N-Acetylleucine

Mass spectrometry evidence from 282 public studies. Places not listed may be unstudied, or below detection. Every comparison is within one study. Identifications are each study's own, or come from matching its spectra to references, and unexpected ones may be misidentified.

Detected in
• feces (Mus musculus) | 35 studies
• blood serum (Mus musculus) | 30 studies
• feces (Homo sapiens) | 27 studies
• blood plasma (Homo sapiens) | 24 studies
• blood serum (Homo sapiens) | 18 studies
• cecal contents (Mus musculus) | 13 studies
• urine (Homo sapiens) | 10 studies
• blood serum (Rattus norvegicus) | 9 studies
• blood plasma (Mus musculus) | 6 studies
• colon contents (Mus musculus) | 6 studies
• liver (Mus musculus) | 6 studies
• intestinal contents (Mus musculus) | 5 studies
• cecal contents (Gallus gallus) | 4 studies
• colon (Mus musculus) | 4 studies
• cecal contents (Rattus norvegicus) | 4 studies
• rumen fluid (Bos taurus) | 3 studies
• feces (Rattus norvegicus) | 3 studies
• rumen fluid (Capra hircus) | 2 studies
• blood serum (Capra hircus) | 2 studies
• saliva (Homo sapiens) | 2 studies
• blood (Homo sapiens) | 2 studies
• red blood cells (Homo sapiens) | 2 studies
• gastrocnemius muscle (Mus musculus) | 2 studies
• quadriceps muscle (Mus musculus) | 2 studies
• brain (Mus musculus) | 2 studies
• blood serum (Sus scrofa) | 2 studies
• intestinal contents (Acrossocheilus fasciatus) | 1 study
• leaf (Amaranthus caudatus) | 1 study
• leaf (Amaranthus hypochondriacus) | 1 study
• liver (Bos grunniens) | 1 study
• rumen fluid (Bos grunniens) | 1 study
• rectal contents (Bos taurus) | 1 study
• blood serum (Bos taurus) | 1 study
• feces (Bos taurus) | 1 study
• blood plasma (Bos taurus) | 1 study
• blood serum (Canis lupus familiaris) | 1 study
• feces (Capra hircus) | 1 study
• ovary (Capra hircus) | 1 study
• hindgut (Cyprinus carpio) | 1 study
• hindgut (Cyprinus carpio with Aeromonas hydrophila) | 1 study
• whole body (Drosophila melanogaster) | 1 study
• head (Drosophila melanogaster) | 1 study
• blood serum (Felis catus) | 1 study
• feces (Felis catus) | 1 study
• intestinal contents (Gallus gallus) | 1 study
• cecum (Gallus gallus) | 1 study
• jejunal contents (Gallus gallus) | 1 study
• subcutaneous adipose tissue (Gallus gallus domesticus) | 1 study
• HEK293 cells (Homo sapiens) | 1 study
• bronchoalveolar lavage fluid (Homo sapiens with Mycoplasma pneumoniae) | 1 study
• bronchoalveolar lavage fluid (Homo sapiens) | 1 study
• colostrum (Homo sapiens) | 1 study
• cerebrospinal fluid (Homo sapiens) | 1 study
• breast milk (Homo sapiens) | 1 study
• kidney (Homo sapiens) | 1 study
• biliary organoids (Homo sapiens) | 1 study
• sputum (Homo sapiens) | 1 study
• skin (Homo sapiens) | 1 study
• patient-derived xenograft tumor (Homo sapiens with Mus musculus) | 1 study
• HepaRG cells (Homo sapiens) | 1 study
• blood plasma (Homo sapiens with Trypanosoma brucei) | 1 study
• MCF-7 cells (Homo sapiens) | 1 study
• MDA-MB-231 cells (Homo sapiens) | 1 study
• glioblastoma xenograft (Homo sapiens with Mus musculus) | 1 study
• follicular fluid (Homo sapiens) | 1 study
• ISE6 cells (Ixodes scapularis) | 1 study
• ISE6 cells (Ixodes scapularis with Anaplasma phagocytophilum) | 1 study
• ISE6 cells (Ixodes scapularis with Borrelia burgdorferi) | 1 study
• ISE6 cells (Ixodes scapularis with Rickettsia buchneri) | 1 study
• intestinal contents (Micropterus salmoides) | 1 study
• duodenal contents (Mus musculus) | 1 study
• jejunal contents (Mus musculus) | 1 study
• ileal contents (Mus musculus) | 1 study
• feces (Mus musculus with Romboutsia ilealis) | 1 study
• MSIE cells (Mus musculus) | 1 study
• intestine (Mus musculus) | 1 study
• lung (Mus musculus) | 1 study
• colonic contents (Mus musculus) | 1 study
• gut contents (Mus musculus) | 1 study
• intestinal contents (Mus musculus with Escherichia coli) | 1 study
• small intestinal content (Mus musculus) | 1 study
• epididymal white adipose tissue (Mus musculus) | 1 study
• skeletal muscle (Mus musculus) | 1 study
• visceral white adipose tissue (Mus musculus) | 1 study
• embryonic stem cells (Mus musculus) | 1 study
• placenta (Mus musculus) | 1 study
• fetal serum (Mus musculus) | 1 study
• cerebral cortex (Mus musculus) | 1 study
• urine (Mus musculus) | 1 study
• striatum (Mus musculus) | 1 study
• heart (Mus musculus) | 1 study
• grain (Oryza sativa) | 1 study
• blood plasma (Ovis aries) | 1 study
• rumen fluid (Ovis aries) | 1 study
• colonic contents (Ovis aries) | 1 study
• feces (Ovis aries) | 1 study
• trigeminal nucleus caudalis (Rattus norvegicus) | 1 study
• urine (Rattus norvegicus) | 1 study
• feces (Rhinolophus ferrumequinum) | 1 study
• intestine (Seriola dumerili) | 1 study
• intestinal contents (Siniperca chuatsi) | 1 study
• cultured cells (Streptomyces virginiae) | 1 study
• oocytes (Sus scrofa) | 1 study
• blood plasma (Sus scrofa) | 1 study
• cervix (Sus scrofa) | 1 study
• feces (Sus scrofa) | 1 study
• heart (Sus scrofa) | 1 study
• feces (Trachemys scripta elegans) | 1 study
• mycelium (Verticillium dahliae) | 1 study
• fermented mung bean sour liquid (microbial community with Vigna radiata) | 1 study
• compost (microbial community) | 1 study

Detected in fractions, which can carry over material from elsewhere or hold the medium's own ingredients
• cultured cells, culture medium (Acinetobacter lwoffii) | 1 study
• cultured cells, culture medium (Akkermansia muciniphila) | 1 study
• cultured cells, culture medium (Bacillus sp. HC-1) | 1 study
• duodenum, mucus (Camelus bactrianus) | 1 study
• jejunum, mucus (Camelus bactrianus) | 1 study
• ileum, mucus (Camelus bactrianus) | 1 study
• cultured cells, culture medium (Enterococcus faecalis) | 1 study
• cultured cells, culture medium (Gordonia sp. HAEJ-1) | 1 study
• Ect1/E6E7 cells, culture medium (Homo sapiens) | 1 study
• Ect1/E6E7 cells, culture medium (Homo sapiens with Acinetobacter lwoffii) | 1 study
• urine, extracellular vesicles (Homo sapiens) | 1 study
• Caco-2 cells, culture medium (Homo sapiens) | 1 study
• HCE-T cells, culture medium (Homo sapiens) | 1 study
• red blood cells, erythrocytes (Homo sapiens) | 1 study
• cultured cells, culture medium (Klebsiella aerogenes) | 1 study
• cultured cells, culture medium (Leucobacter sp. HA-1 with Bacillus sp. HC-1) | 1 study
• cultured cells, culture medium (Leucobacter sp. HA-1 with Gordonia sp. HAEJ-1) | 1 study
• cultured cells, culture medium (Morganella morganii) | 1 study
• MSIE cells, culture medium (Mus musculus) | 1 study
• cultured cells, culture medium (Proteus mirabilis) | 1 study
• cultured cells, culture medium (Providencia stuartii) | 1 study
• cultured cells, culture medium (Pseudarthrobacter oxydans) | 1 study
• cultured cells, culture medium (Sphingomonas montis) | 1 study
• cultured cells, culture medium (Staphylococcus aureus) | 1 study
• gut microbiome culture, culture medium (microbial community) | 1 study

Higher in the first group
• after maximal exercise vs at rest, untrained men [venous blood serum of healthy adult men]: 1.9-fold (n=7)
• after maximal exercise vs at rest, endurance athletes [venous blood serum of healthy adult men]: 1.8-fold (n=11)
• after maximal exercise vs at rest, natural bodybuilders [venous blood serum of healthy adult men]: 1.7-fold (n=9)
• after maximal exercise vs at rest, sprinters [venous blood serum of healthy adult men]: 2-fold (n=8)
• forced-swimming fatigue vs normal control [serum of Sprague-Dawley rats]: 2.3-fold (n=3)
• cefoperazone in drinking water vs clean water [feces of mice]: 1.7-fold (n=5)
• DSS-induced colitis vs untreated control [feces of adult C57BL/6J mice]: 2-fold (n=8)
• bacterial colonization vs germ-free, at 9 weeks [feces of gnotobiotic C57BL/6J mice]: 5.7-fold (n=4)
• bacteria plus yeast colonization vs germ-free, at 9 weeks [feces of gnotobiotic C57BL/6J mice]: 4.8-fold (n=4)
• bacteria plus yeasts vs yeasts alone, at 4 weeks [feces of gnotobiotic C57BL/6J mice]: 4.4-fold (n=3)
• antibiotic treatment vs untreated [feces of female C57BL/6J mice]: 1.6-fold (n=8)
• cultivar Emerald Tassels vs Coral Fountain [leaves of 2-month-old greenhouse-grown Amaranthus caudatus plants]: 1.6-fold (n=3)

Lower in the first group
• calorie restriction in two meals vs in one meal, both fasted overnight [blood serum of 87-week-old female C57BL/6J mice]: 1.6-fold (n=8)
• high-fat diet vs normal chow, both under normal light/dark cycle [cecal contents of male C57BL/6J mice]: 5.4-fold (n=6)
• co-culture with A. lwoffii vs cells alone (18 h) [culture medium of human ECT1/E6E7 cervical epithelial cells co-cultured with Acinetobacter lwoffii vs culture medium of human ECT1/E6E7 cervical epithelial cells]: 1.9-fold (n=6)
• preventive D-lactate-free probiotic vs none, both with DSS colitis [feces of adult C57BL/6J mice]: 1.9-fold (n=10)
• therapeutic D-lactate-free probiotic vs none, both with DSS colitis [feces of adult C57BL/6J mice]: 2.3-fold (n=10)
• ccRCC tumour vs adjacent normal kidney [surgically resected human kidney tissue from clear cell renal cell carcinoma patients]: 2-fold (n=11)
• cigarette smoke exposure vs none, 2 weeks [urine of Sprague-Dawley rats]: 1.7-fold (n=10)
• high sugar diet (7 days) vs control diet, both refed with glucose [bodies (thorax and abdomen) of adult male Drosophila melanogaster (w1118CS)]: 1.7-fold (n=5)

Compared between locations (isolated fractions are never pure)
• ileal vs duodenal Peyer's patches [Camelus bactrianus mucus]: 5.3-fold higher (n=6)